**2-Hexenal**

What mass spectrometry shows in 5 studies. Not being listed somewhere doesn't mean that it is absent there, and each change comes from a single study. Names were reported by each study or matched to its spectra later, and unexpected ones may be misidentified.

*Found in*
  berry (Vitis vinifera) — 2 studies
  feces (Ailuropoda melanoleuca) — 1 study
  fruit (Cucumis melo) — 1 study
  bud (Lycium barbarum) — 1 study